== Acetoin ==

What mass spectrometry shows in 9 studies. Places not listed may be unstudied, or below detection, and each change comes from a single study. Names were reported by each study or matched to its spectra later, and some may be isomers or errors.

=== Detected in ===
feces (Homo sapiens): 2 studies
wine (Vitis vinifera with Saccharomyces cerevisiae): 2 studies
feces (Ailuropoda melanoleuca): 1 study
bud (Lycium barbarum): 1 study
cheese (Ovis aries with Penicillium roqueforti): 1 study
wine (Vitis vinifera with Saccharomyces cerevisiae with Torulaspora delbrueckii with Lachancea thermotolerans with Pichia kluyveri with Metschnikowia pulcherrima with Starmerella bacillaris with Kazachstania aerobia): 1 study

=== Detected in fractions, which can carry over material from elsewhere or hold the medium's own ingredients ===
cultured cells, headspace volatiles (Klebsiella pneumoniae): 1 study